Title: Liver polar metabolites in rats given a PPAR-pan agonist (1000 mg/kg/day, 13 weeks) versus controls

Male Sprague-Dawley rats received the triple PPAR agonist GW625019 by daily oral gavage for 13 weeks and were compared with vehicle controls. PPARα, PPARγ and PPARδ are nuclear receptors that switch on genes for fatty acid uptake, oxidation and storage, and PPARα activation in rodent liver drives peroxisome proliferation and liver enlargement. Aqueous liver extracts were measured with a targeted panel of nucleotides, cofactors and central-carbon intermediates.

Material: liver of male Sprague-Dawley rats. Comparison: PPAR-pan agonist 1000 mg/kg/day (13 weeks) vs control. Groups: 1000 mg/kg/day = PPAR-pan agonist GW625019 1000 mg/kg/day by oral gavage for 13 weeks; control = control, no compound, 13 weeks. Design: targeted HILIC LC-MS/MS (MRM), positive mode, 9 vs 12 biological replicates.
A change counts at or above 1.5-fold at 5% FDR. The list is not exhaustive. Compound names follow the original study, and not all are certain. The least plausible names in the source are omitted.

Of 19 compounds compared, 1 was higher and 1 lower in “1000 mg/kg/day” than in “control”.

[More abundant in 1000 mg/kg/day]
name	factor	same direction in
Phosphoenolpyruvic acid	1.5×	8/9

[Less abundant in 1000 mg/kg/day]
molecule	factor	same direction in
UMP	1.7×	9/9

Two of the measured compounds pass the test: phosphoenolpyruvate is higher and UMP lower in treated livers. The shift is partly present at 300 mg/kg/day and is no longer seen in animals given a drug-free recovery period after dosing, which supports a treatment effect. No particular pathway can be inferred from these two changes alone.